## Blood metabolites of nude mice after topical resveratrol in macrogol versus macrogol alone

This comparison tests whether resveratrol, a plant polyphenol, reaches the circulation when applied to skin in a polyethylene glycol base (macrogol). Nude mice received 1 mg of resveratrol in macrogol, or macrogol alone, on the dorsal skin, and whole blood was taken four hours later. The body conjugates resveratrol to sulfates and glucuronides, and can reduce its double bond to dihydroresveratrol.

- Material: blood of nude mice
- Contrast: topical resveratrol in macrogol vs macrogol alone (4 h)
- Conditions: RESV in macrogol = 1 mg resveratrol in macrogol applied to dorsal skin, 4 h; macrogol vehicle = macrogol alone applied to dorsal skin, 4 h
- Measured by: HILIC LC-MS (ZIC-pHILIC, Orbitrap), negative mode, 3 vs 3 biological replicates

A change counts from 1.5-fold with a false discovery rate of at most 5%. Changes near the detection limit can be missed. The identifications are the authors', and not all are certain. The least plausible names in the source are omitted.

Of 66 compounds compared, 1 was higher and none lower in “RESV in macrogol” than in “macrogol vehicle”.

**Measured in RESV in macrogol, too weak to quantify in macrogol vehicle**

| Metabolite | Replicates detected |
| --- | --- |
| Dihydroresveratrol glucuronide | 3/3 |

Dihydroresveratrol glucuronide, a conjugated form of reduced resveratrol, was detected in the treated blood and not in the controls.